Human HepaRG culture medium after 4 h of 10 µM tebufenpyrad versus solvent (negative mode)

Tebufenpyrad is an acaricide that acts by blocking mitochondrial complex I. Differentiated human HepaRG liver cells were given 10 µM tebufenpyrad or the 0.1% DMSO solvent, and their culture medium was collected 4 h later.

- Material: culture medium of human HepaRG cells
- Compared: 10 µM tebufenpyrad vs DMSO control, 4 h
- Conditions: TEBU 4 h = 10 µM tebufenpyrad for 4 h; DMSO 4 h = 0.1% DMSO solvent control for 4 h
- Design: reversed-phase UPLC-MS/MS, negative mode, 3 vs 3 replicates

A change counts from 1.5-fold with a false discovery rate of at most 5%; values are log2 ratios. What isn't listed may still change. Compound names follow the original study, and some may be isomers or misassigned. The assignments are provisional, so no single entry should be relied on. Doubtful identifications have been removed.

Of 32 compounds tested, 1 was higher and none lower in “TEBU 4 h” than in “DMSO 4 h”.

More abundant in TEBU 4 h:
compound	log2 fold change	same direction in	q
3-Hydroxydecanoic acid	+3.4	3/3	0.03

3-Hydroxydecanoic acid, a medium-chain 3-hydroxy fatty acid, clearly rises here. The medium of treated cells also carries phase I and phase II metabolites of tebufenpyrad, such as hydroxylated glucuronides and sulfates.